== Serum metabolites of non-small cell lung cancer patients before chemotherapy who later did not respond (HILIC positive mode) ==

Serum was collected from patients with non-small cell lung cancer before they started chemotherapy without immunotherapy. The patients shown here were later classed as non-responders to that treatment. Small molecules were profiled by untargeted hydrophilic-interaction liquid chromatography–mass spectrometry in positive ionization mode.

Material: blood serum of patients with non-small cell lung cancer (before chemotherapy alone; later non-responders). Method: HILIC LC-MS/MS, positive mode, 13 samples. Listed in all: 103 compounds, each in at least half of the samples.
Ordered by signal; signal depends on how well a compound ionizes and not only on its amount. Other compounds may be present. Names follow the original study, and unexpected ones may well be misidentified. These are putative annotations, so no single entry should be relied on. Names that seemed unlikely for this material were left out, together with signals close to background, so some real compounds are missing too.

LPC 16:0; Valine; CAR 2:0; PC 18:0_18:2; Choline; LPC 18:2; Phenylalanine; SM 18:1;O2/16:0; Arginine; Carnitine; Tyrosine; ADMA; SM 18:1;O2/14:0; CAR 4:0; CAR 3:0; PE P-18:0_20:4; Citrulline.
LPC 16:1; Trimethylamine N-oxide; LPC 20:3; Glutamic acid; LPC 18:3; LPC O-16:1; Ornithine; PC P-18:0_20:5; 3-Methylhistidine; Stachydrine; PE P-18:0_20:5; SM 18:1;O2/18:1; PC 16:0_22:4; Histidine; Glycerophosphocholine; 2-Methylbutyrylcarnitine; Creatinine.
Linoleamide; Phenylacetylglutamine; LPC 17:0; CAR 8:0; Trigonelline; LPE 18:2; PC P-18:0_16:1; PE P-18:0_22:6; PC P-18:1_22:5; 1-Methylnicotinamide; PC 18:1/P-18:1; CAR 18:2; PC P-18:0_22:4; 4-Hydroxyproline; CAR 18:1; Asparagine; CAR 6:0.
Serine; LPE 16:0; CAR 16:0; Kynurenine; PC 18:0_18:3; PE P-18:1/22:6; PE P-18:1_22:4; SM 18:1;O2/20:0; PC 16:0/P-16:0; N1-Methyl-4-pyridone-3-carboxamide; 1-Methylhistidine; CAR 14:1; Oleoyl ethanolamide; N6-Methyladenosine; PE 16:0_20:4; PE P-18:1_18:1; PC P-18:1/22:6.
4-Guanidinobutanoic acid; Bilirubin; LPC P-18:1; LPC 22:4; Pro-Hyp; CAR 16:1; PE P-18:1_18:2; Glycine; Palmitoleoyl ethanolamide; Urocanic acid: detected in 12 of 13; PC 15:0_18:0; PC 15:0_18:2; PC 15:0_20:4; Sphingosine; LPE 20:5; S1P; N2,N2-Dimethylguanosine.
N4-Acetylcytidine; N-Acetylputrescine; Putrescine; Sphinganine; Ergothioneine; 5'-Methylthioadenosine; Kynurenic acid; LPE 16:1; 1-Methylguanosine; Retinol; Cholic acid: detected in 12 of 13; LPC 22:6; Hydroxyisocaproic acid; LPI 20:4; Glycocholic acid: detected in 12 of 13; Hypoxanthine: detected in 10 of 13; Cotinine.
Homocitrulline: detected in 11 of 13.

Choline-containing lipids dominate the strongest signals, namely lysophosphatidylcholines, phosphatidylcholines and sphingomyelins, alongside valine, acetylcarnitine and other short-chain acylcarnitines. Cotinine, a nicotine metabolite, is detected, which fits tobacco exposure in a lung cancer cohort.